Title: SM 18:1;O2/18:1

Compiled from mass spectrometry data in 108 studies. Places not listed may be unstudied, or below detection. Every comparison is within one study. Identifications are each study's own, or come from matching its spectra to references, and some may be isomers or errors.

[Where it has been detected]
blood serum (Homo sapiens); 16 studies
blood plasma (Homo sapiens); 11 studies
blood serum (Mus musculus); 7 studies
liver (Mus musculus); 5 studies
blood serum (Rattus norvegicus); 4 studies
colon (Mus musculus); 3 studies
brain (Mus musculus); 3 studies
hippocampus (Mus musculus); 2 studies
RAW264.7 cells (Mus musculus); 2 studies
milk (Bos grunniens); 1 study
blood serum (Bos taurus); 1 study
milk (Bos taurus); 1 study
milk (Bubalus bubalis); 1 study
milk (Camelus bactrianus); 1 study
blood serum (Canis lupus familiaris); 1 study
blood plasma (Capra hircus); 1 study
semen (Capra hircus); 1 study
milk (Capra hircus); 1 study
hindgut (Cyprinus carpio); 1 study
hindgut (Cyprinus carpio with Aeromonas hydrophila); 1 study
milk (Equus asinus); 1 study
milk (Equus caballus); 1 study
blood (Homo sapiens); 1 study
HL-60 cells (Homo sapiens); 1 study
MT-4 cells (Homo sapiens); 1 study
NCI-H2452 cells (Homo sapiens); 1 study
HEK293T cells (Homo sapiens); 1 study
MDA-MB-231 cells (Homo sapiens); 1 study
Huh7 cells (Homo sapiens); 1 study
stomach (Homo sapiens); 1 study
diabetic foot ulcer (Homo sapiens with Staphylococcus aureus); 1 study
AGS cells (Homo sapiens); 1 study
NCI-H460 cells (Homo sapiens); 1 study
HEC-1-B cells (Homo sapiens); 1 study
synovial fluid (Homo sapiens); 1 study
seminal plasma (Homo sapiens); 1 study
A549 cells (Homo sapiens); 1 study
A549 cells (Homo sapiens with Alphainfluenzavirus influenzae); 1 study
786-O xenograft tumor (Homo sapiens with Mus musculus); 1 study
kidney (Homo sapiens); 1 study
cortical organoids (Homo sapiens); 1 study
podocytes (Homo sapiens); 1 study
breast (Homo sapiens); 1 study
blood plasma (Homo sapiens with Trypanosoma brucei); 1 study
gingiva (Homo sapiens); 1 study
oropharynx (Homo sapiens); 1 study
uterine fluid (Homo sapiens); 1 study
milk (Homo sapiens); 1 study
regulatory T cells (Homo sapiens); 1 study
colorectum (Homo sapiens); 1 study
OVCAR-8 cells (Homo sapiens); 1 study
follicular fluid (Homo sapiens); 1 study
PANC-1 cells (Homo sapiens); 1 study
EO771 cells (Mus musculus); 1 study
sperm (Mus musculus); 1 study
BV-2 cells (Mus musculus); 1 study
tumor-associated macrophages (Mus musculus); 1 study
frontal lobe (Mus musculus); 1 study
skin wound (Mus musculus); 1 study
blood plasma (Mus musculus); 1 study
4T1 tumor (Mus musculus); 1 study
skin (Mus musculus); 1 study
MC3T3-E1 cells (Mus musculus); 1 study
C2C12 cells (Mus musculus); 1 study
feces (Mus musculus); 1 study
left ventricle (Mus musculus); 1 study
subcutaneous adipose tissue (Mus musculus); 1 study
kidney (Mus musculus); 1 study
heart (Mus musculus); 1 study
cerebral cortex (Mus musculus); 1 study
retina (Mus musculus); 1 study
longissimus dorsi muscle (Ovis aries); 1 study
milk (Ovis aries); 1 study
left ventricle (Papio anubis); 1 study
blood plasma (Rattus norvegicus); 1 study
hippocampus (Rattus norvegicus); 1 study
blood serum (Sus scrofa); 1 study
placenta (Sus scrofa); 1 study
milk (Sus scrofa); 1 study

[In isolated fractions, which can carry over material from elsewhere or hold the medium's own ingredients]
Huh7 cells, Golgi apparatus (Homo sapiens); 1 study
glioblastoma stem cells, culture medium (Homo sapiens); 1 study
glioblastoma stem cells, culture medium (Homo sapiens with Rattus norvegicus); 1 study
adipocytes, culture medium (Homo sapiens); 1 study
brain organoids, culture medium (Rattus norvegicus); 1 study

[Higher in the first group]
high-fat diet vs normal chow diet, in serum of Sprague-Dawley rats: 1.5x (n=6)
tetracycline vs saline, in liver of male ICR mice: 1.7x (n=7)
high-fat diet vs control diet, in liver of mice: 2.1x (n=3)
high-fat diet vs normal diet, both with vehicle, in abdominal subcutaneous adipose tissue of C57BL/6J mice: 2.3x (n=6)

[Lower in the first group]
SGMS1 knockout vs wild type, in human Huh7 hepatoma cells: 4.7x (n=6)
SGMS1 knockout vs wild type, in Golgi fractions isolated from human Huh7 hepatoma cells: 3.3x (n=5)
gonadotropin-treated idiopathic hypogonadotropic hypogonadism vs healthy, in seminal plasma of men: 2.3x (n=13)